== Small molecules in mature Dezhou donkey milk (Equus asinus) by HILIC LC-MS, negative ion mode ==

Milk from Dezhou donkeys was collected at least two weeks after foaling and stored frozen. A cold methanol, acetonitrile and water extraction removed proteins and some lipids before analysis. The polar metabolites were measured by hydrophilic interaction chromatography with high-resolution mass spectrometry in negative ion mode.

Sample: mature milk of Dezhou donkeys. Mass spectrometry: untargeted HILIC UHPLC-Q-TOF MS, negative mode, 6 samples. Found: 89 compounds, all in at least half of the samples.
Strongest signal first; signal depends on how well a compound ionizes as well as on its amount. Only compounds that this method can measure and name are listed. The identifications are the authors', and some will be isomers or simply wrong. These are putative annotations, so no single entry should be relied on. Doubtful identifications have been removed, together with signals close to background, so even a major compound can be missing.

rank	compound
1	Oleic acid
2	N-Acetylglucosamine 1-phosphate
3	Linoleic acid
4	Palmitic acid
5	Uridine
6	Glutamic acid
7	Allantoin
8	Glycerophosphoethanolamine
9	Stearic acid
10	Capric acid
11	Palmitoleic acid
12	Lauric acid
13	Caprylic acid
14	Ketoleucine
15	3-Hydroxybutyric acid
16	Benzoic acid
17	PC 34:2
18	Malic acid
19	PE 36:3
20	LPE 18:2
21	Isoleucine
22	3'-Galactosyllactose
23	Taurine
24	2-Hydroxyisocaproic acid
25	LPA 18:0
26	UDP-glucuronic acid
27	6-Phosphogluconic acid
28	CDP-ethanolamine
29	Serine
30	FA 20:1
31	2-Oxoglutaric acid
32	Myristoleic acid
33	GDP-mannose
34	GMP
35	IMP
36	LPA 16:0
37	Pentadecanoic acid
38	Uric acid
39	Galactose
40	PC 36:3
41	Proline
42	PI 36:2
43	2-Hydroxybutyric acid
44	Valine
45	PE 34:2
46	Threonine
47	PC 36:4
48	cis-Aconitic acid
49	N-Acetylneuraminic acid
50	LPE 18:1
51	PE 36:4
52	PE 36:2
53	PI 16:0_18:1
54	N-Acetylglutamic acid
55	PC 34:3
56	N-Acetylglucosamine
57	Phosphoethanolamine
58	Arachidic acid
59	Indoxyl sulfate
60	Hydroxyphenyllactic acid
61	Kynurenic acid
62	Cholesterol sulfate
63	PE 34:3
64	PI 38:4
65	Ornithine
66	FA 13:0
67	PS 18:0_18:2
68	Disialyllactose
69	LPE 16:0
70	PC 32:2
71	Deoxyinosine
72	Hypotaurine
73	Fucose
74	PE P-16:0/20:4
75	Pyridoxal
76	PI 38:5
77	FA 24:1
78	6'-Sialyl-N-acetyllactosamine
79	PE 34:1
80	PE 38:5
81	Azelaic acid
82	Ascorbic acid
83	2-Phosphoglyceric acid
84	Isobutyrylglycine
85	3-Hydroxyoctanoic acid
86	Dihydroxyacetone phosphate
87	Pseudouridine
88	Deoxycytidine
89	PS 18:0_20:4

Oleic acid leads, with linoleic and palmitic acid also among the strongest signals, and medium-chain capric, lauric and caprylic acids also rank high. N-acetylglucosamine 1-phosphate and uridine are among the strongest non-lipid signals.